== Small molecules annotated in human dried blood spots by negative-mode non-targeted LC-HRMS ==

Dried blood spots are drops of whole blood dried onto filter-paper cards, as used in newborn screening. Here adult volunteers made spots by fingertip self-collection, and further spots were pipetted from venous blood. Both kinds were extracted with several solvent protocols and analysed by reverse-phase liquid chromatography with high-resolution mass spectrometry in negative ion mode. Compounds were annotated by matching fragmentation spectra to public libraries, so the list combines endogenous metabolites with traces of diet, drugs and gut microbes.

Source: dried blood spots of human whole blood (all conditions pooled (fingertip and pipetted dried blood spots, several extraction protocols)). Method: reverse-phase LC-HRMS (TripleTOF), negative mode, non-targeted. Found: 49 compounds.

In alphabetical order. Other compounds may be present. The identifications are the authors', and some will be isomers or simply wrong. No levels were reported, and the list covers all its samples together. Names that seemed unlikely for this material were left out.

* 2-Hydroxyisocaproic acid
* 2-Phosphoglyceric acid
* 4-Hydroxybenzoic acid
* 5'-Methylthioadenosine
* 5-Acetylamino-6-amino-3-methyluracil
* 7-Methylguanine
* Acetaminophen sulfate
* Allantoin
* AMP
* Aspartic acid
* Azelaic acid
* Biliverdin
* Cholic acid
* Citric acid
* CMPF
* Cortisol
* Creatinine
* Dehydroepiandrosterone sulfate
* Glucose
* Glutamic acid
* Glyceric acid
* Glycocholic acid
* Guaiacol sulfate
* Guanosine
* Hippuric acid
* Hydrocinnamic acid
* Indole-3-propionic acid
* Indolelactic acid
* Indoxyl sulfate
* Inosine
* Kynurenine
* LPE 16:0
* LPE 18:1
* LPE 18:2
* Malic acid
* N-Acetyltryptophan
* Ophthalmic acid
* Phenol sulfate
* PI 36:4
* PI 38:4
* Pregnenolone sulfate
* Pseudouridine
* Pyroglutamic acid
* S-Adenosylhomocysteine
* Taurine
* Theophylline
* Tryptophan
* Tyrosine
* Uridine

Several entries are gut-microbial or dietary products carried in blood, including indoxyl sulfate, phenol sulfate, hippuric acid, indole-3-propionic acid and CMPF. Acetaminophen sulfate, a major conjugate of paracetamol, and caffeine derivatives such as theophylline and 5-acetylamino-6-amino-3-methyluracil point to medication and coffee or tea intake. Because whole blood dries on the card, red-cell constituents such as 2-phosphoglyceric acid and AMP are captured alongside plasma solutes.